# Polar serum metabolites in human natural bodybuilders versus untrained men at rest

Fasting venous serum from male natural bodybuilders, who train for muscle mass without anabolic drugs, was compared with serum from untrained men. Both groups followed a standardized diet for a day beforehand and standardized dietary supplement intake for two days. Hydrophilic metabolites were profiled by untargeted LC-MS/MS in positive ion mode.

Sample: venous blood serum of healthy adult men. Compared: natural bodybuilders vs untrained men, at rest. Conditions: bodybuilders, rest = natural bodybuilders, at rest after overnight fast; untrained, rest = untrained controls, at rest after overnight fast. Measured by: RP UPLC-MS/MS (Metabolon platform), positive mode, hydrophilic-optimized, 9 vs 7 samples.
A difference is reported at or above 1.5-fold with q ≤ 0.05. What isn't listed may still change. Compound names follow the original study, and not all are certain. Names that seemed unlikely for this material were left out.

Of 243 compounds compared, 1 was higher and 1 lower in “bodybuilders, rest” than in “untrained, rest”.

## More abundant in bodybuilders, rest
metabolite	factor	q
Trimethylamine N-oxide	2×	0.04

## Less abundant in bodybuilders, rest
metabolite	factor	q
Betonicine	16×	0.04

Both compounds that differ depend strongly on diet. Trimethylamine N-oxide is made by gut microbes and the liver from choline and carnitine and is also abundant in fish, while betonicine comes from plant foods such as citrus. The differences therefore more likely reflect habitual eating and supplement habits than training itself.